Title: N-Carbamoylputrescine

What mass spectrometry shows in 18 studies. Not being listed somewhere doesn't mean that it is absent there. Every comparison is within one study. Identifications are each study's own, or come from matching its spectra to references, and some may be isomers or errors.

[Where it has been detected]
* feces (Homo sapiens): 7 studies
* feces (Mus musculus): 7 studies
* leaf (Amaranthus caudatus): 1 study
* leaf (Amaranthus cruentus): 1 study
* leaf (Amaranthus hypochondriacus): 1 study
* feces (Mus musculus with Rhizopus microsporus): 1 study
* cecal contents (Mus musculus): 1 study
* rumen contents (Ovis aries): 1 study
* cecal content (Rattus norvegicus): 1 study

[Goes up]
* antibiotic treatment vs untreated — feces of female C57BL/6J mice — 1.6× (n=8)

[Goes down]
* cultivar Hopi Red Dye vs Golden Giant — leaves of 2-month-old greenhouse-grown Amaranthus cruentus plants — 2× (n=3)